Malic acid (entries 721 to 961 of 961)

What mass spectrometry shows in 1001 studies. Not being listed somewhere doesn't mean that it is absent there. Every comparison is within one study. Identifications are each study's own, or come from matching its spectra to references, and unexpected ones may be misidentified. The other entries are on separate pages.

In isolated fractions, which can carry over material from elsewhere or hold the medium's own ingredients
brain organoids, culture medium (Rattus norvegicus)  1 study
cultured cells, culture medium (Rhizopus microsporus)  1 study
cultured cells, culture medium (Saccharomyces cerevisiae with Weissella confusa)  1 study
seawater, dissolved metabolites (Siderastrea siderea)  1 study
cultured cells, culture medium (Staphylococcus aureus)  1 study
cultured cells, culture medium (Staphylococcus epidermidis)  1 study
cultured cells, culture medium (Staphylococcus saprophyticus)  1 study
cultured cells, culture medium (Streptomyces sp. HU2014)  1 study
cultured cells, culture medium (Trypanosoma congolense)  1 study
culture medium (Trypanosoma congolense)  1 study
cultured cells, culture medium (Weissella confusa)  1 study
seawater, dissolved fraction (microbial community)  1 study
synthetic bacterial community culture, culture medium (microbial community)  1 study
coral reef seawater, dissolved fraction (microbial community)  1 study
seawater, dissolved metabolites (microbial community)  1 study
coral reef seawater, dissolved organic matter (microbial community)  1 study

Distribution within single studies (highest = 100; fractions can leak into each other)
Capsicum annuum: fruit stalk 100, calyx 55, seed 37, placenta 11, down to pericarp 7
Vitex negundo: flower 100, stem 37, leaf 20

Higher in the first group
adenine-induced chronic kidney disease (0.2% adenine diet, 6 weeks) vs normal diet [blood plasma of adult female C57BL/6 mice]: 2.7x (n=6)
after 45-min intense exercise vs before [blood plasma of male wildland firefighters]: 2.4x (n=11)
after maximal exercise vs at rest, untrained men [venous blood serum of healthy adult men]: 5.4x (n=7)
after maximal exercise vs at rest, endurance athletes [venous blood serum of healthy adult men]: 4.6x (n=11)
after maximal exercise vs at rest, natural bodybuilders [venous blood serum of healthy adult men]: 4x (n=9)
after maximal exercise vs at rest, sprinters [venous blood serum of healthy adult men]: 5.4x (n=8)
experimental NEC vs healthy control [blood serum of 13-day-old neonatal mice]: 11x (n=4)
cholecystectomy vs sham operation, 6 weeks after surgery [serum of C57BL/6 mice]: 2.1x (n=6)
podophyllotoxin (20 mg/kg/day) vs control [serum of Sprague-Dawley rats]: 1.6x (n=7)
LPS (6 h) vs unstimulated [bone marrow-derived macrophages from male C57BL/6 mice, differentiated with L929-conditioned medium]: 2.1x (n=4)
LPS (6 h) vs none, both IFN-γ-primed [bone marrow-derived macrophages from male C57BL/6 mice, differentiated with L929-conditioned medium]: 2.1x (n=4)
12 h activation vs naive (0 h) [splenic CD8+ T cells from 8-week-old C57BL/6J mice, cultured in vitro]: 3.1x (n=3)
24 h activation vs naive (0 h) [splenic CD8+ T cells from 8-week-old C57BL/6J mice, cultured in vitro]: 4x (n=3)
48 h activation vs naive (0 h) [splenic CD8+ T cells from 8-week-old C57BL/6J mice, cultured in vitro]: 6.3x (n=3)
isoniazid-resistant katG mutant vs drug-susceptible parent [Mycobacterium tuberculosis mc2 6206 (avirulent H37Rv ΔpanCD ΔleuCD) cells grown in 7H9 medium]: 2.1x (n=6)
broth after Fusobacterium mortiferum growth vs uninoculated broth [brain heart infusion broth culture medium of Fusobacterium mortiferum ATCC 25557]: 5.5x (n=4)
Leucobacter sp. HA-1 grown vs uninoculated, in medium with Bacillus sp. HC-1 lysate [culture supernatant of 1/10 LB medium supplemented with Bacillus sp. HC-1 cell-lysate supernatant]: 1.6x (n=3)
6400 µmol/L uric acid (48 h) vs plain MRS medium [conditioned MRS culture medium of Limosilactobacillus fermentum strain M5e grown anaerobically]: 3.1x (n=3)
phage-resistant mutant WRP vs wild type [enterotoxigenic Escherichia coli (ETEC) cells grown 18 h in LB medium]: 2.3x (n=6)
high light vs normal light, wild type [Chlamydomonas reinhardtii cells]: 2.6x (n=4)
high light vs normal light, vip1-1 mutant [Chlamydomonas reinhardtii cells]: 1.6x (n=4)
1 mM L-asparagine vs unsupplemented, both ASN2 deletion [Candida glabrata cells cultured in DMEM for 3 h]: 2.3x (n=6)
pooled human serum vs RPMI 1640 medium [cells of Streptococcus pyogenes strain HKU419 (M1T1)]: 3.3x (n=6)
pooled human serum vs RPMI 1640 medium [cells of Streptococcus pyogenes strain 5448 (M1T1)]: 2.3x (n=6)
pooled human serum vs RPMI 1640 medium [cells of Streptococcus pyogenes strain SP444 (M4)]: 2.1x (n=6)
pooled human serum vs RPMI 1640 medium [cells of Streptococcus pyogenes strain PS006 (M28)]: 21x (n=6)
pooled human serum vs RPMI 1640 medium [cells of Streptococcus pyogenes strain PS003 (M77)]: 1.7x (n=6)
acetate vs glucose as carbon source [Escherichia coli K-12 cells grown in shake flasks]: 1.9x (n=3)
fumarate vs glucose as carbon source [Escherichia coli K-12 cells grown in shake flasks]: 9.7x (n=3)
succinate vs glucose as carbon source [Escherichia coli K-12 cells grown in shake flasks]: 7x (n=3)
xylose vs glucose as carbon source [Escherichia coli K-12 cells grown in shake flasks]: 1.7x (n=3)
adapted citZ mutant vs initial transformant, both carrying pD4-19 [Staphylococcus aureus RN4220 cells grown 5 h in basic medium]: 1.8x (n=3)
growth rate 0.2/h vs 0.1/h, both nitrogen-limited [Saccharomyces cerevisiae FY1679 cells from chemostat cultures]: 1.8x (n=3)
growth rate 0.2/h vs 0.1/h, both sulphate-limited [Saccharomyces cerevisiae FY1679 cells from chemostat cultures]: 1.9x (n=3)
live G. vaginalis (24 h) vs untreated [culture supernatant of human Ect1/E6E7 ectocervical epithelial cells]: 1.8x (n=3)
22-24 h vs 4-6 h after laying, dsGFP control embryos [embryos laid by blood-fed Anopheles gambiae females]: 3.3x (n=3)
live G. vaginalis (24 h) vs untreated [culture supernatant of human End1/E6E7 endocervical epithelial cells]: 1.6x (n=3)
cefoperazone in drinking water vs clean water [feces of mice]: 10x (n=5)
non-absorbable antibiotics vs saline, both after total lung irradiation [feces of mice]: 2.3x (n=6)
podophyllotoxin vs control [colonic feces of Sprague-Dawley rats]: 2.2x (n=7)
inflammatory bowel disease vs healthy controls [human feces]: 3.2x (n=43)
subarachnoid hemorrhage vs sham (24 h) [colon feces of adult male C57BL/6J mice]: 1.7x (n=7)
multiplex Hd2/Hd4/Hd5/GS3/GN1a/Sd1 mutant vs wild type [dehusked grain of Hassawi red rice (Oryza sativa)]: 2.3x (n=3)
Lactobacillus apis supplementation (9 days) vs unsupplemented [hindguts of adult Bombus terrestris worker bees]: 2.7x (n=6)
24 h fasting vs ad libitum feeding [intestinal contents of male C57BL/6J mice]: 2.7x (n=5)
cowpox virus infection (MOI 0.5, 24 h) vs uninfected [immortalized mouse J2 macrophages]: 1.9x (n=6)
night (3 am) vs day (3 pm) harvest [fully expanded leaves of 2-year-old Agave americana var. marginata plants]: 3.1x (n=3)
enolase (los2) mutant vs wild type [mature rosette leaves of 35-day-old Arabidopsis thaliana Col-0 plants grown in short days]: 1.8x (n=6)
P. syringae DC3000 vs mock (72 h), wild type Col-0 [leaves of 5-week-old Arabidopsis thaliana plants (Col-0 background)]: 1.6x (n=4)
P. syringae DC3000 vs mock (72 h), med25 mutant [leaves of 5-week-old Arabidopsis thaliana plants (Col-0 background)]: 1.9x (n=4)
10% fish meal replaced by Candida utilis vs basal fish meal diet [liver of juvenile southern catfish (Silurus meridionalis)]: 1.7x (n=5)
20% fish meal replaced by Candida utilis vs basal fish meal diet [liver of juvenile southern catfish (Silurus meridionalis)]: 1.6x (n=5)
30% fish meal replaced by Candida utilis vs basal fish meal diet [liver of juvenile southern catfish (Silurus meridionalis)]: 1.5x (n=5)
early-stage lung adenocarcinoma tumour vs paired normal adjacent tissue [resected lung tissue from patients with early-stage lung adenocarcinoma]: 1.7x (n=65)
2 mM butyrate (2 days) vs untreated [immortalized mouse small intestinal epithelial (MSIE) cells]: 3x (n=4)
winter vs summer [needles of mature Cryptomeria fortunei trees]: 4.8x (n=3)
browning-resistant Yanshanzaofeng vs browning-susceptible Yanlong, at harvest [kernels of Chinese chestnut (Castanea mollissima) nuts stored at 2 °C]: 1.7x (n=3)
pollinated vs unpollinated, 4 days after anthesis, wild type [ovaries of Solanum lycopersicum cv. Micro-Tom plants]: 1.5x (n=6)
RBP6 induction (day 4) vs uninduced [procyclic-form Trypanosoma brucei 29.13 cells carrying tetracycline-inducible RBP6 overexpression, grown in glucose-free SDM-80]: 2.3x (n=4)
RBP6 induction (day 6) vs uninduced [procyclic-form Trypanosoma brucei 29.13 cells carrying tetracycline-inducible RBP6 overexpression, grown in glucose-free SDM-80]: 3.7x (n=4)
RBP6 induction (day 8) vs uninduced [procyclic-form Trypanosoma brucei 29.13 cells carrying tetracycline-inducible RBP6 overexpression, grown in glucose-free SDM-80]: 1.8x (n=3)
cv. Zhaodong vs cv. Blue Moon, September (20 °C soil) [roots of field-grown Medicago sativa (alfalfa) on saline-alkali soil]: 2x (n=4)
cv. Zhaodong vs cv. Blue Moon, October (5 °C soil) [roots of field-grown Medicago sativa (alfalfa) on saline-alkali soil]: 2.1x (n=4)
low potassium (2 weeks) vs control, barren-tolerant ecotype GS2 [roots of wild soybean (Glycine soja) plants]: 2.1x (n=4)
high-protein low-oil substitution line vs Suinong14 [roots of Glycine max plants at 85 days]: 1.7x (n=6)
7 d drought vs well watered, cultivar Ganon 3 [roots of alfalfa (Medicago sativa) seedlings]: 1.7x (n=6)
prepartum high-dose chromium propionate vs no supplement [rumen fluid of Holstein dairy cows collected on the day of calving]: 6.4x (n=6)
vegetable cultivar TongCanXian No.7 vs grain cultivar QiDou No.2, both at 45 days after anthesis [developing seeds of Vicia faba]: 2.1x (n=6)
japonica cv. Nipponbare vs indica cv. 9311, both at 14 days after flowering [developing grains of Oryza sativa japonica cv. Nipponbare vs developing grains of Oryza sativa indica cv. 9311]: 1.7x (n=4)
mto1 mutant vs wild type [aerial parts of 18-day-old Arabidopsis thaliana Col-0 seedlings grown on MS agar with 1% sucrose]: 1.5x (n=13)
acute wound edge day 7 vs unwounded skin [skin biopsies from the lower leg of older human adults]: 1.9x (n=13)
chronic venous ulcer edge vs unwounded skin [skin biopsies from the lower leg of older human adults]: 1.9x (n=9)
NAMPT inhibitor FK866 (48 h) vs untreated [human small cell lung cancer cell lines (87-5, NCI-H209, Lu-139, MS-1)]: 1.6x (n=4)
late-maturing CE3027 vs early-maturing CE3130, both not grafted [tubers of greenhouse-grown diploid potato lines]: 1.8x (n=5)
CE3027 scion vs CE3130 scion, both on CE3130 rootstock [tubers of greenhouse-grown diploid potato lines]: 1.8x (n=5)
chronic kidney disease vs healthy [human urine]: 9.8x (n=9)
sesame oil-induced decidualized horn vs contralateral control horn, day 8 of pseudopregnancy [uterus of adult female Kunming White mice]: 2.5x (n=5)
refed with glucose (1 h) vs fasted, on control diet [bodies (thorax and abdomen) of adult male Drosophila melanogaster (w1118CS)]: 2.5x (n=5)
refed with glucose (1 h) vs fasted, after 7 days of high sugar diet [bodies (thorax and abdomen) of adult male Drosophila melanogaster (w1118CS)]: 6.3x (n=5)
high sugar diet (7 days) vs control diet, both refed with glucose [bodies (thorax and abdomen) of adult male Drosophila melanogaster (w1118CS)]: 3.5x (n=5)
GNE-617 (collected day 5) vs no inhibitor, both on niacin-free diet [Lu-139 small cell lung carcinoma xenograft tumours grown subcutaneously in NOG mice]: 2.6x (n=5)

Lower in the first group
balloon-injury atherosclerosis vs sham operation [abdominal aorta of New Zealand white rabbits]: 1.5x (n=6)
Fusarium graminearum co-culture 24 h vs 0 h [anthers of Triticum aestivum plants at flowering]: 12x (n=3)
TDP-43 ALS model vs wild type [blood plasma of 12-week-old C57BL/6J mice]: 1.7x (n=8)
FH-wildtype RCC vs no-tumor controls [human blood plasma]: 1.5x (n=10)
ovariectomy vs sham operation [blood serum of female Sprague-Dawley rats]: 2x (n=8)
B. infantis YLGB-1496 low dose vs saline, both with experimental NEC [blood serum of 13-day-old neonatal mice]: 7.7x (n=4)
summer heat stress vs normal conditions, growing heifers [blood serum of Holstein dairy cattle]: 2.7x (n=6)
heifers vs growing heifers, both under normal conditions [blood serum of Holstein dairy cattle]: 2x (n=6)
calorie restriction (fasted overnight) vs ad libitum feeding (not fasted) [blood serum of 87-week-old female C57BL/6J mice]: 1.5x (n=8)
calorie restriction in two meals (fasted overnight) vs ad libitum feeding (not fasted) [blood serum of 87-week-old female C57BL/6J mice]: 1.6x (n=8)
8 h time-restricted feeding (fasted overnight) vs ad libitum feeding (not fasted) [blood serum of 87-week-old female C57BL/6J mice]: 1.6x (n=7)
nano-granulated zoledronate (24 h) vs PBS [bone marrow-derived dendritic cells differentiated with GM-CSF from C57BL/6 mice]: 1.5x (n=5)
M-CSF vs GM-CSF differentiation (7 days) [bone marrow-derived macrophages of C57BL/6J mice]: 1.6x (n=6)
maturation stage (about 175-180 days) vs expansion stage (115 days) [bulbils of field-grown Tiegun yam (Dioscorea polystachya)]: 2.6x (n=6)
light (14 h light/10 h dark, 40 days) vs continuous darkness [seedling-derived callus of Rhododendron bailiense]: 1.9x (n=6)
high-fat diet vs normal chow, both under normal light/dark cycle [cecal contents of male C57BL/6J mice]: 2.7x (n=6)
LPS+OVA airway inflammation vs PBS control, females [caecal contents of juvenile BALB/c mice]: 2.8x (n=5)
serum-free medium (24 h) vs serum-containing medium [human ciPTEC-14.4 conditionally immortalized proximal tubule epithelial cells]: 3x (n=6)
antimycin A plus 2-deoxy-D-glucose (24 h, normoxia) vs serum-free vehicle [human ciPTEC-14.4 conditionally immortalized proximal tubule epithelial cells]: 1.8x (n=3)
14-day nutrient starvation vs 24 h growth, wild type [Chlamydomonas reinhardtii cells]: 1.8x (n=5)
14-day nutrient starvation vs 24 h growth, vip1-1 mutant [Chlamydomonas reinhardtii cells]: 3.5x (n=5)
ASN2 deletion vs wild type, both 3 h in DMEM [Candida glabrata cells incubated in DMEM]: 10x (n=6)
ASN2 deletion vs wild type [Candida glabrata cells cultured in DMEM for 3 h]: 1.8x (n=6)
15 ppt vs 1 ppt salinity, both with 100 µg/L norfloxacin [cells of the halotolerant microalga Chlorella sp. AMC-2 grown in synthetic aquaculture wastewater with 100 µg/L norfloxacin]: 3.7x (n=3)
atg1Δ vs ATG1-complemented, 48 h after inoculation [Candida albicans cells grown in YPD batch culture]: 2.2x (n=3)
atg1Δ vs ATG1-complemented, 72 h after inoculation [Candida albicans cells grown in YPD batch culture]: 2.8x (n=3)
48 h vs 24 h after inoculation (after glucose depletion), ATG1-complemented strain [Candida albicans cells grown in YPD batch culture]: 2.9x (n=3)
72 h vs 24 h after inoculation (after glucose depletion), ATG1-complemented strain [Candida albicans cells grown in YPD batch culture]: 2.7x (n=3)
phosphorus stress vs nutrient replete [cultured cells of the haptophyte Prymnesium (Chrysochromulina) polylepis CCMP1757]: 2.4x (n=3)
pooled human serum vs RPMI medium (2 h) [cells of the clinical Escherichia coli isolate B36]: 2.1x (n=6)
pooled human serum (2 h) vs RPMI 1640 medium, strain AJ218 [cells of Klebsiella pneumoniae clinical isolate AJ218]: 1.7x (n=6)
pooled human serum (2 h) vs RPMI 1640 medium, strain KPC2 [cells of Klebsiella pneumoniae clinical isolate KPC2]: 2x (n=6)
spxB mutant vs wild type [Streptococcus pneumoniae D39 cells grown in chemically defined medium]: 2x (n=6)
IPTG plus PPDA vs no inducer, BL21(IL3) pET15b-eGFP [methanol extracts of Escherichia coli BL21-derived expression strains grown in LB]: 2.8x (n=3)
stationary phase (1 d) vs exponential phase, on glucose [Escherichia coli K-12 cells grown in shake flasks]: 8.2x (n=3)
stationary phase (3 d) vs exponential phase, on glucose [Escherichia coli K-12 cells grown in shake flasks]: 10x (n=3)
co-culture with A. lwoffii vs cells alone (18 h) [culture medium of human ECT1/E6E7 cervical epithelial cells co-cultured with Acinetobacter lwoffii vs culture medium of human ECT1/E6E7 cervical epithelial cells]: 1.9x (n=6)
OGDH CRISPRi knockdown (doxycycline 4 days) vs uninduced [primed human embryonic stem cells carrying doxycycline-inducible CRISPRi against OGDH]: 7.4x (n=6)
ketogenic diet vs control purified diet [feces of mice]: 6.2x (n=5)
Fu brick tea polysaccharides vs untreated, both with DSS-induced colitis [feces of C57BL/6J mice]: 3.6x (n=5)
azithromycin exposure vs no antibiotic [feces of male C57BL/6J mice]: 3.9x (n=10)
cefaclor exposure vs no antibiotic [feces of male C57BL/6J mice]: 3.5x (n=10)
psoriatic arthritis vs healthy controls [human feces]: 2.1x (n=27)
rheumatoid arthritis vs healthy controls [human feces]: 1.9x (n=29)
sodium butyrate vs saline for 2 weeks, both after hypoxic-ischemic brain damage [colonic and rectal feces of neonatal Wistar rats]: 2.3x (n=6)
anemia of chronic renal failure vs healthy controls [feces of adults]: 2.6x (n=20)
antibiotic treatment vs untreated [feces of female C57BL/6J mice]: 15x (n=8)
12 h vs 1 h of fermentation [mung bean sour liquid, a traditionally fermented food]: 12x (n=6)
24 h vs 1 h of fermentation [mung bean sour liquid, a traditionally fermented food]: 5.1x (n=6)
fermentation day 5 vs day 0 [Huang Suan fermented vegetable made from young rapeseed pods and Allium chrysanthum]: 62x (n=3)
fermentation day 10 vs day 0 [Huang Suan fermented vegetable made from young rapeseed pods and Allium chrysanthum]: 49x (n=3)
fermentation day 15 vs day 0 [Huang Suan fermented vegetable made from young rapeseed pods and Allium chrysanthum]: 48x (n=3)
fermentation day 20 vs day 0 [Huang Suan fermented vegetable made from young rapeseed pods and Allium chrysanthum]: 51x (n=3)
myocardial ischemia-reperfusion (infarct border zone) vs sham [left ventricular myocardium of male C57BL/6J mice]: 1.5x (n=8)
2.5 mM metformin vs untreated (24 h), both in 5 mM glucose [human HepG2 hepatocellular carcinoma cells]: 4.7x (n=6)
2.5 mM metformin vs untreated (48 h), both in 5 mM glucose [human HepG2 hepatocellular carcinoma cells]: 5.8x (n=6)
2.5 mM metformin vs untreated (12 h), both without glucose [human HepG2 hepatocellular carcinoma cells]: 5x (n=6)
glucose-free vs 5 mM glucose for 48 h after 24 h metformin [human HepG2 hepatocellular carcinoma cells]: 1.9x (n=5)
colonized with full BeeCom vs microbiota-deprived [hindguts of gnotobiotic Apis mellifera carnica worker bees]: 2.2x (n=10)
chronic unpredictable mild stress (4 weeks) vs unstressed control [hippocampus of male C57BL/6J mice]: 1.7x (n=6)
10 mM phenylalanine (24 h) vs normal medium [rat INS-1 pancreatic beta-cells]: 3x (n=6)
12 h fasting vs ad libitum feeding [intestinal contents of male C57BL/6J mice]: 2.7x (n=5)
ccRCC tumour vs adjacent normal kidney [surgically resected human kidney tissue from clear cell renal cell carcinoma patients]: 1.6x (n=11)
L4 larvae (from dolphin) vs L3 larvae (from hake) [whole larvae of the parasitic nematode Anisakis simplex]: 2x (n=4)
ecotype GS2 vs ecotype GS1, both under low potassium stress [leaves of wild soybean (Glycine soja) seedlings]: 2.3x (n=4)
ino80 mutant vs wild type, 0 h after inoculation [leaves of 5-6-week-old Arabidopsis thaliana plants]: 1.7x (n=6)
ino80 mutant vs wild type, 6 h after Botrytis cinerea inoculation [leaves of 5-6-week-old Arabidopsis thaliana plants]: 1.5x (n=6)
ino80 mutant vs wild type, 12 h after Botrytis cinerea inoculation [leaves of 5-6-week-old Arabidopsis thaliana plants]: 2.2x (n=6)
after vs before solid-state fermentation with Aspergillus cristatus [Epimedium brevicornu leaf material for solid-state fermentation]: 3.6x (n=3)
10 mM NaCl vs no salt [rosette leaves of soil-grown Arabidopsis thaliana Col-0 plants]: 2.3x (n=6)
stepwise salt acclimation to 25 mM NaCl vs no salt [rosette leaves of soil-grown Arabidopsis thaliana Col-0 plants]: 2.1x (n=6)
stepwise salt acclimation to 75 mM NaCl vs no salt [rosette leaves of soil-grown Arabidopsis thaliana Col-0 plants]: 2.6x (n=6)
stepwise NaCl to 50 mM vs no added salt [rosette leaves of soil-grown Arabidopsis thaliana Col-0 plants]: 2.3x (n=5)
stepwise NaCl to 75 mM vs no added salt [rosette leaves of soil-grown Arabidopsis thaliana Col-0 plants]: 3.4x (n=5)
10 mM NaCl vs no added salt [rosette leaves of soil-grown Arabidopsis thaliana Col-0 plants]: 2.1x (n=6)
stepwise acclimation to 25 mM NaCl vs no added salt [rosette leaves of soil-grown Arabidopsis thaliana Col-0 plants]: 3x (n=6)
stepwise acclimation to 50 mM NaCl vs no added salt [rosette leaves of soil-grown Arabidopsis thaliana Col-0 plants]: 4.6x (n=6)
stepwise acclimation to 75 mM NaCl vs no added salt [rosette leaves of soil-grown Arabidopsis thaliana Col-0 plants]: 8.1x (n=6)
med16 mutant vs wild type, both 72 h after P. syringae infection [leaves of 5-week-old Arabidopsis thaliana plants (Col-0 background)]: 2.4x (n=4)
cdk8 mutant vs wild type, both 72 h after P. syringae infection [leaves of 5-week-old Arabidopsis thaliana plants (Col-0 background)]: 1.6x (n=4)
4-day antibiotics vs untreated, mid colon [mucus layer scraped from the mid colon of mice]: 1.6x (n=8)
yogurt (fermented) vs non-fermented milk [lyophilized dairy products made from cow's milk]: 1.7x (n=5)
2E,4E-decadienoic acid (35 µg/mL, 24 h) vs untreated [mycelia of Phytophthora nicotianae strain JM01 grown in oat liquid medium]: 2.1x (n=6)
6 months vs 0 months of storage at 2 °C, cultivar Yanlong [kernels of Chinese chestnut (Castanea mollissima) nuts stored at 2 °C]: 2.5x (n=3)
6 months vs 0 months of storage at 2 °C, cultivar Yanshanzaofeng [kernels of Chinese chestnut (Castanea mollissima) nuts stored at 2 °C]: 3.6x (n=3)
LPS (1 µg/ml, 24 h) vs vehicle [mouse RAW 264.7 macrophage cells]: 1.8x (n=7)
LPS (100 ng/ml, 24 h) vs untreated [polar metabolite extracts of mouse RAW 264.7 macrophage cells]: 3.2x (n=3)
Paris polyphylla var. chinensis vs var. yunnanensis [rhizomes of 4-year-old field-grown Paris polyphylla var. chinensis plants vs rhizomes of 4-year-old field-grown Paris polyphylla var. yunnanensis plants]: 3.7x (n=10)
tobacco–safflower rotation at Longpan vs soybean–safflower rotation at Chenghai [rhizosphere soil of flowering safflower (Carthamus tinctorius) in field plots in Yunnan]: 1.9x (n=6)
Prunus mume rootstock vs Prunus persica rootstock [root graft interface of Prunus mume 'Longyan' grafted plants]: 2.8x (n=6)
October (5 °C soil, cold acclimation) vs September (20 °C soil), cv. Blue Moon [roots of field-grown Medicago sativa (alfalfa) on saline-alkali soil]: 2.1x (n=4)
October (5 °C soil, cold acclimation) vs September (20 °C soil), cv. Zhaodong [roots of field-grown Medicago sativa (alfalfa) on saline-alkali soil]: 2.7x (n=4)
salt stress then 3-day recovery vs no salt [roots of hydroponically grown peanut (Arachis hypogaea cv. Luhua 14) seedlings]: 4.6x (n=4)
prolonged 150 mM NaCl vs water, lhy-10 RNAi line [roots of potted hybrid aspen (Populus tremula × P. tremuloides) plants]: 2.6x (n=4)
prolonged 150 mM NaCl vs water, prr7-5 RNAi line [roots of potted hybrid aspen (Populus tremula × P. tremuloides) plants]: 1.9x (n=4)
5 d rewatering after drought vs drought, cultivar Ganon 3 [roots of alfalfa (Medicago sativa) seedlings]: 1.5x (n=6)
lactating cows vs growing heifers, normal period [rumen fluid of lactating Holstein cows vs rumen fluid of Holstein growing heifers]: 4.8x (n=6)
glutinous cultivar GJH1 vs non-glutinous cultivar BTx623 [developing grains of Sorghum bicolor 32 days after flowering]: 2.3x (n=3)
14 vs 7 days after flowering, cv. 9311 [developing grains of Oryza sativa indica cv. 9311]: 5.5x (n=4)
14 vs 7 days after flowering, cv. Nipponbare [developing grains of Oryza sativa japonica cv. Nipponbare]: 3.9x (n=3)
42 vs 28 days after flowering, cv. Nipponbare [developing grains of Oryza sativa japonica cv. Nipponbare]: 2.4x (n=4)
14 vs 7 days after flowering, cv. Nongken 58 [developing grains of Oryza sativa japonica cv. Nongken 58]: 2.1x (n=4); this study has 2 more such comparisons
ahp2,3,5 triple mutant vs wild type, without NaCl [whole 11-day-old Arabidopsis thaliana seedlings grown on agar plates]: 3.5x (n=3)
arr1,10,12 triple mutant vs wild type, without NaCl [whole 11-day-old Arabidopsis thaliana seedlings grown on agar plates]: 3.4x (n=3)
water deficit (2 h air desiccation) vs unstressed control [whole 11-day-old Arabidopsis thaliana Col-0 seedlings grown on agar plates]: 1.7x (n=3)
2-day recovery after heat vs unstressed control [whole 11-day-old Arabidopsis thaliana Col-0 seedlings grown on agar plates]: 6.9x (n=3)
stepwise NaCl to 50 mM vs no salt [shoots of 28-day-old soil-grown Lotus japonicus Gifu plants]: 3.3x (n=7)
stepwise NaCl to 100 mM vs no salt [shoots of 28-day-old soil-grown Lotus japonicus Gifu plants]: 4.3x (n=7)
stepwise NaCl to 150 mM vs no salt [shoots of 28-day-old soil-grown Lotus japonicus Gifu plants]: 3.9x (n=7)
25 mM NaCl from germination vs no salt [shoots of 28-day-old soil-grown Lotus japonicus Gifu plants]: 2.2x (n=6); this study has 2 more such comparisons
gradual acclimation to 50 mM NaCl vs no salt [shoots of 28-day-old soil-grown Lotus japonicus Gifu plants]: 4.8x (n=7)
gradual acclimation to 100 mM NaCl vs no salt [shoots of 28-day-old soil-grown Lotus japonicus Gifu plants]: 3.1x (n=7)
gradual acclimation to 150 mM NaCl vs no salt [shoots of 28-day-old soil-grown Lotus japonicus Gifu plants]: 5.5x (n=7)
25 mM NaCl from germination vs no salt [shoots of 28-day-old soil-grown Lotus japonicus Gifu plants]: 2.7x (n=6); this study has 2 more such comparisons
50 mM NaCl from day 8 vs no salt [shoots of soil-grown Lotus japonicus Gifu plants at 28 days]: 5.7x (n=6)
NaCl stepwise to 100 mM vs no salt [shoots of soil-grown Lotus japonicus Gifu plants at 28 days]: 6.9x (n=6)
NaCl stepwise to 150 mM vs no salt [shoots of soil-grown Lotus japonicus Gifu plants at 28 days]: 6.1x (n=6)
25 mM NaCl from germination vs no salt [shoots of soil-grown Lotus japonicus Gifu plants at 28 days]: 2.5x (n=5); this study has 2 more such comparisons
NaCl stress (4 days) vs no salt [shoots of hydroponically grown peanut (Arachis hypogaea cv. Luhua 14) seedlings]: 4.4x (n=6)
salt stress then 3-day recovery vs no salt [shoots of hydroponically grown peanut (Arachis hypogaea cv. Luhua 14) seedlings]: 6.9x (n=6)
TFAM knockdown vs control [mitochondria isolated from human SNU-368 hepatocellular carcinoma cells]: 62x (n=6)
fruiting vs vegetative stage (stem) [stems of Peucedanum praeruptorum plants]: 8.7x (n=3)
Kelch13/EPS15/PPG1 triple knockdown vs parental TIR1, both 36 h auxin [Toxoplasma gondii RH tachyzoites grown in human foreskin fibroblasts and harvested on ice]: 2.7x (n=3)
TCDD 10 µg/kg vs sesame oil vehicle (every 4 days, day 26) [urine of female C57BL/6 mice]: 2.2x (n=5)
TCDD 30 µg/kg vs sesame oil vehicle (every 4 days, day 26) [urine of female C57BL/6 mice]: 2.6x (n=4)
2-deoxyglucose (24 h) vs untreated [human glioblastoma UVW cells expressing the noradrenaline transporter]: 3.8x (n=4)
metformin (24 h) vs untreated [human glioblastoma UVW cells expressing the noradrenaline transporter]: 2.9x (n=4)
2-deoxyglucose plus metformin (24 h) vs untreated [human glioblastoma UVW cells expressing the noradrenaline transporter]: 8.9x (n=4)

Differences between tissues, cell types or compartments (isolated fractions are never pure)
plasma vs whole blood [Homo sapiens]: 3x lower (n=4)
calyx vs pericarp [Capsicum annuum]: 6.9x higher (n=3)
flower vs stem [Vitex negundo]: 2.8x higher (n=3)
flower vs leaf [Vitex negundo]: 5.2x higher (n=3)
stipe vs calyx [Capsicum annuum]: 1.8x higher (n=3)
induced renal tubular epithelial cells vs the embryonic fibroblasts they were reprogrammed from, both untreated [Mus musculus]: 1.8x higher (n=3)
placenta vs pericarp [Capsicum annuum]: 1.5x higher (n=3)
red blood cells vs plasma, after 10 h fasting [Homo sapiens]: 2.8x higher (n=4)
red blood cell fraction vs plasma [Homo sapiens]: 4.7x higher (n=4)
root tip vs leaf, control plants [Solanum lycopersicum]: 2.2x lower (n=6)
root tip vs mature leaf [Kalanchoe fedtschenkoi]: 4.8x lower (n=3)
seed vs pericarp [Capsicum annuum]: 5.1x higher (n=3)
stem vs leaf [Vitex negundo]: 1.7x higher (n=3)
stem vs mature leaf [Kalanchoe fedtschenkoi]: 20x lower (n=3)